**Metabolites in serum-free medium conditioned on mouse primary white adipocytes**

Stromal vascular cells from the white fat of C57BL/6J mice were differentiated into adipocytes in culture. The cells were washed and left for 24 hours in fresh serum-free medium, and the small molecules in that medium were then profiled by gas chromatography–mass spectrometry after chemical derivatization. These untreated cultures served as controls for browning experiments.

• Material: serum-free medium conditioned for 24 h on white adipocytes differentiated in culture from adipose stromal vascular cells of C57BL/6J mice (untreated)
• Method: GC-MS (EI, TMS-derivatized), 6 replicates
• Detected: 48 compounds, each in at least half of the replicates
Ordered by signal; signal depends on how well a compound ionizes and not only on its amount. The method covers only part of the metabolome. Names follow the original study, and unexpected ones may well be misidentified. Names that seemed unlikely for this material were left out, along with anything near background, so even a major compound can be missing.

Lactic acid; Pyroglutamic acid; Glucose; Glutamine; Tyrosine; Phenylalanine; Phosphate; Lysine; myo-Inositol; Isoleucine.
Serine; Methionine; Ornithine; Valine; Glycine; Threonine; Citrulline; Urea; Cysteine: found in 3 of 6; Nicotinamide.
Pyridoxine; 3-Hydroxyisobutyric acid; Palmitic acid; Pantothenic acid; Citric acid; Stearic acid; Ethanolamine: found in 3 of 6; Asparagine; Tryptophan; Leucine.
Glycerol 3-phosphate; Glycerol; 3-Hydroxyisovaleric acid; Proline; Uracil; 2-Hydroxyglutaric acid; Aspartic acid; Malic acid; Alanine: found in 3 of 6; 3-Methyl-2-oxovaleric acid.
MG 16:0; Uridine; 3-Methyl-2-oxobutanoic acid: found in 3 of 6; Succinic acid: found in 3 of 6; Acetoacetic acid: found in 3 of 6; 3-Aminoisobutyric acid: found in 3 of 6; 2-Hydroxy-3-methylbutyric acid; 2-Hydroxyisocaproic acid.

Lactate, the main product of glycolysis that cells export, leads the list, followed by pyroglutamic acid, glucose, glutamine and other amino acids and vitamins that come from the medium itself. Pyroglutamic acid can form from glutamine and glutamate during sample preparation, so part of its signal may not be secreted by the cells. Breakdown products of branched-chain amino acids, such as 3-hydroxyisobutyric acid, are also detected.